**Serum metabolites of high-choline-fed ApoE-/- mice given nano-functionalized versus plain Lacticaseibacillus rhamnosus GG**

Male ApoE-/- mice develop atherosclerosis, and a high-choline diet feeds gut microbes that make trimethylamine (TMA), which the liver oxidizes to the pro-atherogenic TMAO. For four months, mice on this diet were given either plain L. rhamnosus GG or the same probiotic coated with polydopamine and carrying nanoparticles. The nanoparticles are built from a reactive-oxygen-species-responsive prodrug of fluoromethylcholine, an inhibitor of microbial TMA production. Serum was profiled by targeted LC-MS/MS in negative ion mode.

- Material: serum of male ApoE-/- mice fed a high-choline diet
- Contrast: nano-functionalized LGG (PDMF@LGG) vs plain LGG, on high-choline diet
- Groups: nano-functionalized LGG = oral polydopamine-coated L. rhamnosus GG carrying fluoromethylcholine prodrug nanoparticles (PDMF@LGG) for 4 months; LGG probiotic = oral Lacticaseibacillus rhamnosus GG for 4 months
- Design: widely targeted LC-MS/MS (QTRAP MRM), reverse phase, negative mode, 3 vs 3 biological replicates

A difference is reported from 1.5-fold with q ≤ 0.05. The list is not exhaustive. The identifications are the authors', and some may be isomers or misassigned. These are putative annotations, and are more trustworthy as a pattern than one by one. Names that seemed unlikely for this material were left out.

Of 133 compounds compared, 1 was higher and none lower in “nano-functionalized LGG” than in “LGG probiotic”.

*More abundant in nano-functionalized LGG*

| metabolite | factor | replicates agreeing | q |
| --- | --- | --- | --- |
| Xanthine | 11x | 3/3 | 0.01 |

Xanthine, an intermediate of purine breakdown that is oxidized to uric acid, clearly separates the two probiotic treatments, rising 11.4-fold with the nano-functionalized probiotic. Mice given the prodrug nanoparticles without the probiotic show part of the same rise, so it plausibly comes from the nanoparticle component and not from coating the bacteria. It is a single compound from a small comparison and should be read as a lead rather than an established effect.